WE 31:0

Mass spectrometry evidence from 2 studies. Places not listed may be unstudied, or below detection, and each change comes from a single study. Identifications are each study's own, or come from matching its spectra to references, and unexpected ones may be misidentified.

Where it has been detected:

  cultured cells (Euglena gracilis): 1 study
  hot spring microbial mat (microbial community): 1 study

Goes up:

  24 h hypoxia vs aerated, wild-type Z strain after 2 days of culture — cells of Euglena gracilis — 1.8x (n=3)

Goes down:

  late morning (11:00 h) vs predawn (03:00 h) — top 5 mm of a hot spring chlorophototrophic microbial mat (Mushroom Spring, Yellowstone) — 1.5x (n=3)